Title: PE 18:1_20:4

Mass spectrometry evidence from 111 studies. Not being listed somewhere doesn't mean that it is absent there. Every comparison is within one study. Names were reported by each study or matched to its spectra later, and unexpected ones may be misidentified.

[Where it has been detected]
liver (Mus musculus)  13 studies
blood plasma (Homo sapiens)  8 studies
blood serum (Mus musculus)  6 studies
heart (Mus musculus)  5 studies
brain (Mus musculus)  4 studies
blood serum (Homo sapiens)  2 studies
HCT116 cells (Homo sapiens)  2 studies
blood plasma (Mus musculus)  2 studies
colon (Mus musculus)  2 studies
liver (Rattus norvegicus)  2 studies
embryo (Anopheles gambiae)  1 study
BmN cells (Bombyx mori)  1 study
blood plasma (Bos taurus)  1 study
blood serum (Bos taurus)  1 study
kidney marrow (Danio rerio)  1 study
blood plasma (Gallus gallus)  1 study
blood plasma (Gallus gallus with Mycoplasma synoviae)  1 study
cecum (Gallus gallus)  1 study
blood (Homo sapiens)  1 study
HEK293T cells (Homo sapiens)  1 study
colorectal tumor (Homo sapiens)  1 study
breast cancer xenograft (Homo sapiens with Mus musculus)  1 study
breast cancer xenograft (Homo sapiens with Mus musculus with Gallus gallus)  1 study
platelets (Homo sapiens)  1 study
AGS cells (Homo sapiens)  1 study
NCI-H460 cells (Homo sapiens)  1 study
breast milk (Homo sapiens)  1 study
tear fluid (Homo sapiens)  1 study
skin fibroblasts (Homo sapiens)  1 study
N/TERT-1 cells (Homo sapiens)  1 study
cortical organoids (Homo sapiens)  1 study
SH-SY5Y cells (Homo sapiens)  1 study
Ramos cells (Homo sapiens)  1 study
urine (Homo sapiens)  1 study
gingiva (Homo sapiens)  1 study
meningioma (Homo sapiens)  1 study
HepG2 cells (Homo sapiens)  1 study
OVCAR-8 cells (Homo sapiens)  1 study
786-O cells (Homo sapiens)  1 study
corpus callosum (Homo sapiens)  1 study
PANC-1 cells (Homo sapiens)  1 study
bone marrow-derived dendritic cells (Mus musculus)  1 study
striatum (Mus musculus)  1 study
EO771 cells (Mus musculus)  1 study
cancer-associated adipocytes (Mus musculus)  1 study
femur (Mus musculus)  1 study
skin wound (Mus musculus)  1 study
spleen B cells (Mus musculus)  1 study
skin (Mus musculus)  1 study
inguinal white adipose tissue (Mus musculus)  1 study
tear fluid (Mus musculus)  1 study
C2C12 cells (Mus musculus)  1 study
hepatocytes (Mus musculus)  1 study
milk (Mus musculus)  1 study
liver tumor (Mus musculus)  1 study
colon contents (Mus musculus)  1 study
colon contents (Mus musculus with Toxoplasma gondii)  1 study
subcutaneous adipose tissue (Mus musculus)  1 study
renal proximal tubule cells (Mus musculus)  1 study
feces (Mus musculus)  1 study
stomach (Mus musculus)  1 study
epididymal white adipose tissue (Mus musculus)  1 study
visceral white adipose tissue (Mus musculus)  1 study
embryonic stem cells (Mus musculus)  1 study
kidney (Mus musculus)  1 study
testis (Mus musculus)  1 study
eye (Mus musculus)  1 study
bone marrow-derived megakaryocytes (Mus musculus)  1 study
megakaryocytes (Mus musculus)  1 study
cerebral cortex (Mus musculus)  1 study
macrophages (Mus musculus)  1 study
retina (Mus musculus)  1 study
hippocampus (Mus musculus)  1 study
alveolar macrophages (Mus musculus)  1 study
bone marrow stromal cells (Mus musculus)  1 study
left ventricle (Papio anubis)  1 study
colon (Rattus norvegicus)  1 study
blood serum (Rattus norvegicus)  1 study
cardiomyocytes (Rattus norvegicus)  1 study
oocytes (Sus scrofa)  1 study
backfat (Sus scrofa)  1 study
liver (Sus scrofa)  1 study
blood serum (Sus scrofa)  1 study
ileum (Sus scrofa)  1 study

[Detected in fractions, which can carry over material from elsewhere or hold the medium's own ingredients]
Huh7 cells, Golgi apparatus (Homo sapiens)  1 study
adipocytes, culture medium (Homo sapiens)  1 study
brain, synaptic junctions (Mus musculus)  1 study
brain, crude synaptosomal fraction (Rattus norvegicus)  1 study
brain, synaptosomes (Rattus norvegicus)  1 study
brain, synaptic junctions (Rattus norvegicus)  1 study

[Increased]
transplant recipients at acute GVHD onset vs healthy sibling donors — human EDTA blood plasma from adults in HLA-identical sibling stem cell transplant pairs — 1.6× (n=26)
fatal vs asymptomatic COVID-19 — serum of adult COVID-19 patients without major comorbidities — 2.7× (n=16)
day 7 vs day 1 of megakaryocyte differentiation — megakaryocytes differentiated in culture with thrombopoietin from bone marrow cells of C57BL/6J mice — 1.8× (n=3)
pre-IBD (high-fat diet plus antibiotics) vs healthy control — colon tissue of mice — 1.6× (n=6)
acute Toxoplasma gondii ME49 infection (day 10) vs PBS-gavaged uninfected — colonic contents of female C57BL/6J mice — 2.1× (n=6)
high-fat diet vs control diet — feces of mice — 6.8× (n=3)
dry eye disease vs healthy — human tear fluid collected on Schirmer strips — 2× (n=3)
Acaca deficiency vs control, day 8 after LCMV infection — donor T follicular helper cells sorted from spleens of mouse recipients 8 days after LCMV infection — 1.8× (n=4)
AGI5198 (12.5 µM) vs DMSO, IDH1 R132H cells — Golgi-enriched fractions from human U251 glioma cells — 1.6× (n=3)
IDH1 R132H vs IDH1 wild-type — endoplasmic reticulum-enriched fractions from human U251 glioma cells — 2.4× (n=3)

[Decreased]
30% DDGS diet vs control diet — backfat of finishing pigs — 2.1× (n=6)
palmitate (0.25 mM, 24 h) vs untreated — human HepG2 hepatoma cells — 1.5× (n=3)
ischemia-reperfusion injury (45 days) vs uninjured, aged mice — kidneys of male C57BL/6J mice — 2× (n=3)
aged (12 months) vs young (8 weeks), both after ischemia-reperfusion injury — kidneys of male C57BL/6J mice — 1.6× (n=3)
methionine-choline deficient diet vs control diet — liver of mice — 3.4× (n=6)
FSG67 vs DMSO vehicle, both 7 days with thrombopoietin — megakaryocytes from bone marrow of C57BL/6J mice — 2.1× (n=3)
Triacsin C vs DMSO vehicle, both 7 days with thrombopoietin — megakaryocytes from bone marrow of C57BL/6J mice — 2× (n=3)
1 µM IKE vs DMSO (24 h) — human SU-DHL-6 diffuse large B cell lymphoma cells — 1.6× (n=3)

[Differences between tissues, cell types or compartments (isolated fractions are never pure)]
endoplasmic reticulum vs Golgi apparatus — Homo sapiens U251 cells — 4.1× lower (n=3)